## TG 16:0_16:0_18:1

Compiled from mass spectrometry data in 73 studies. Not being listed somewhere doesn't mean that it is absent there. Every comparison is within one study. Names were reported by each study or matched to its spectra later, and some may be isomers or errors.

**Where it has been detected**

- blood plasma (Homo sapiens): 6 studies
- liver (Mus musculus): 6 studies
- blood serum (Homo sapiens): 4 studies
- blood plasma (Mus musculus): 3 studies
- heart (Mus musculus): 3 studies
- root (Arabidopsis thaliana): 2 studies
- shoot (Arabidopsis thaliana): 2 studies
- skin (Mus musculus): 2 studies
- colon contents (Mus musculus): 2 studies
- skin (Anas platyrhynchos): 1 study
- embryo (Anopheles gambiae): 1 study
- whole organism (Aphis gossypii): 1 study
- seed (Arabidopsis thaliana): 1 study
- coelomic fluid (Azumapecten farreri): 1 study
- wing (Bombyx mori): 1 study
- BmN cells (Bombyx mori): 1 study
- liver (Canis lupus familiaris): 1 study
- lung (Canis lupus familiaris): 1 study
- lung (Canis lupus familiaris with Toxocara canis): 1 study
- seed (Coffea arabica): 1 study
- CHO-K1 GS cells (Cricetulus griseus): 1 study
- CHO-K1 cells (Cricetulus griseus): 1 study
- CHO DG44 cells (Cricetulus griseus): 1 study
- CHO-DXB11 cells (Cricetulus griseus): 1 study
- kidney marrow (Danio rerio): 1 study
- whole adult (Drosophila melanogaster): 1 study
- cultured cells (Emiliania huxleyi): 1 study
- cultured cells (Emiliania huxleyi with Emiliania huxleyi virus): 1 study
- blood serum (Gallus gallus): 1 study
- HCT116 cells (Homo sapiens): 1 study
- iPSC-derived brain organoids (Homo sapiens): 1 study
- LIM1215 cells (Homo sapiens): 1 study
- NCI-H460 cells (Homo sapiens): 1 study
- HEC-1-B cells (Homo sapiens): 1 study
- cortical organoids (Homo sapiens): 1 study
- saliva (Homo sapiens): 1 study
- urine (Homo sapiens): 1 study
- gingiva (Homo sapiens): 1 study
- meningioma (Homo sapiens): 1 study
- HepG2 cells (Homo sapiens): 1 study
- OVCAR-8 cells (Homo sapiens): 1 study
- 786-O cells (Homo sapiens): 1 study
- corpus callosum (Homo sapiens): 1 study
- PANC-1 cells (Homo sapiens): 1 study
- SW1990 cells (Homo sapiens): 1 study
- larva (Lysiphlebia japonica): 1 study
- pupa (Lysiphlebia japonica): 1 study
- skin wound (Mus musculus): 1 study
- spleen B cells (Mus musculus): 1 study
- colon (Mus musculus): 1 study
- hepatocytes (Mus musculus): 1 study
- milk (Mus musculus): 1 study
- colon contents (Mus musculus with Toxoplasma gondii): 1 study
- renal proximal tubule cells (Mus musculus): 1 study
- brain (Mus musculus): 1 study
- kidney (Mus musculus): 1 study
- cerebral cortex (Mus musculus): 1 study
- retina (Mus musculus): 1 study
- colon contents (Mus musculus with Trichinella spiralis): 1 study
- alveolar macrophages (Mus musculus): 1 study
- skeletal muscle satellite cells (Ovis aries): 1 study
- cultured cells (Saccharomyces cerevisiae): 1 study
- backfat (Sus scrofa): 1 study
- abdominal subcutaneous adipose tissue (Sus scrofa): 1 study
- perivascular adipose tissue (Sus scrofa): 1 study
- bone marrow adipose tissue (Sus scrofa): 1 study
- mesenteric adipose tissue (Sus scrofa): 1 study
- epicardial adipose tissue (Sus scrofa): 1 study
- omental adipose tissue (Sus scrofa): 1 study
- subcutaneous adipose tissue (Sus scrofa): 1 study
- intermuscular adipose tissue (Sus scrofa): 1 study
- mammary adipose tissue (Sus scrofa): 1 study
- pericardial adipose tissue (Sus scrofa): 1 study
- perirenal adipose tissue (Sus scrofa): 1 study
- retroperitoneal adipose tissue (Sus scrofa): 1 study
- spleen-associated adipose tissue (Sus scrofa): 1 study
- liver (Sus scrofa): 1 study
- larva (Tenebrio molitor): 1 study
- berry (Vitis vinifera): 1 study
- leaf (Zea mays): 1 study

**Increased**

- palmitate (0.25 mM, 24 h) vs untreated, in human HepG2 hepatoma cells: 4.8-fold (n=3)
- pupae vs 3-day-old larvae, in whole bodies of the parasitoid wasp Lysiphlebia japonica dissected from cotton-melon aphids: 8.8-fold (n=6)
- oxygen-induced retinopathy vs normal development, postnatal day 15, in retinas of C57BL/6J mouse pups: 1.5-fold (n=6)
- 100 ng/ml tunicamycin vs 0.01% DMSO mock, ire1a ire1b double mutant, in shoots of 14-day-old Arabidopsis thaliana seedlings grown in vitro: 2.5-fold (n=6)
- ire1a ire1b double mutant vs wild type, both on 30 ng/ml tunicamycin, in shoots of 14-day-old Arabidopsis thaliana seedlings grown in vitro: 1.8-fold (n=6)
- ire1a ire1b double mutant vs wild type, both on 100 ng/ml tunicamycin, in shoots of 14-day-old Arabidopsis thaliana seedlings grown in vitro: 3.4-fold (n=6)

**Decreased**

- acute Toxoplasma gondii ME49 infection (day 10) vs PBS-gavaged uninfected, in colonic contents of female C57BL/6J mice: 4.8-fold (n=6)
- maternal AgTL2 knockdown vs dsGFP control, embryos at 22-24 h after laying, in embryos laid by blood-fed Anopheles gambiae females: 2.8-fold (n=3)
- maternal AgTL2 knockdown vs dsGFP control, embryos at 36-38 h after laying, in embryos laid by blood-fed Anopheles gambiae females: 7.3-fold (n=3)
- 36-38 h vs 4-6 h after laying, dsGFP control embryos, in embryos laid by blood-fed Anopheles gambiae females: 1.9-fold (n=3)
- ECI2 overexpression vs negative control vector, in human HCT116 colorectal cancer cells: 1.7-fold (n=3)
- tunicamycin (100 ng/ml) vs DMSO, IRE1A-complemented double mutant, in roots of 14-day-old Arabidopsis thaliana seedlings grown in vitro: 1.6-fold (n=6)
- IRE1A-complemented vs ire1a ire1b double mutant, both on tunicamycin, in shoots of 14-day-old Arabidopsis thaliana seedlings grown in vitro: 1.9-fold (n=6)